**Culture supernatant metabolites of human patient-derived gastric cancer organoids on chip, with versus without cancer-associated fibroblasts**

Patient-derived gastric cancer organoids were grown on a chip either alone or together with cancer-associated fibroblasts (CAFs), without drug treatment. The culture supernatant was collected and analysed by untargeted reversed-phase LC-MS in positive ion mode. CAFs are stromal cells of the tumour microenvironment that remodel matrix, secrete growth factors and exchange nutrients and metabolites with tumour cells.

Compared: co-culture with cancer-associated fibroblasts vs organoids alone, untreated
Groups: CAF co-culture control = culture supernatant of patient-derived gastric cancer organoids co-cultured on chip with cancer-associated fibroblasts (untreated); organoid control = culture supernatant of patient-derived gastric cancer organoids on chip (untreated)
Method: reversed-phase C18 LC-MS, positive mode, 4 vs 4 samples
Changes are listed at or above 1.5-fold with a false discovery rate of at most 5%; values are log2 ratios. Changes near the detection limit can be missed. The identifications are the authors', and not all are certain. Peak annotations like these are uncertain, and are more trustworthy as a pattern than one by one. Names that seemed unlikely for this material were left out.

Of 92 compounds tested, none was higher and 1 lower in “CAF co-culture control” than in “organoid control”.

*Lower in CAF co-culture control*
metabolite	log2 ratio	consistent replicates	q
CAR 4:0;OH	-1.5	4/4	0.02

A feature that passed the test is a hydroxylated short-chain acylcarnitine (CAR 4:0;OH), which was lower in supernatant from the fibroblast co-cultures. Because the samples are spent medium, a difference can reflect release or uptake by either cell type. The annotation comes from an untargeted spectral match and does not resolve which hydroxybutyryl isomer is present.